Title: MGDG 34:1

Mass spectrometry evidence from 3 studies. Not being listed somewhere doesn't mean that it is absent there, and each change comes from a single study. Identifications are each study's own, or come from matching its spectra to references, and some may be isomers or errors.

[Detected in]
  seedling (Arabidopsis thaliana): 1 study
  leaf (Solanum lycopersicum): 1 study
  fruit pericarp (Solanum lycopersicum): 1 study
  ocean water column (microbial community): 1 study

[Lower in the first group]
  whole 11-day-old Arabidopsis thaliana seedlings grown on agar plates; ahp2,3,5 triple mutant vs wild type, both 200 mM NaCl for 24 h: 2.1x (n=5)
  whole 11-day-old Arabidopsis thaliana seedlings grown on agar plates; arr1,10,12 triple mutant vs wild type, both 200 mM NaCl for 24 h: 2x (n=5)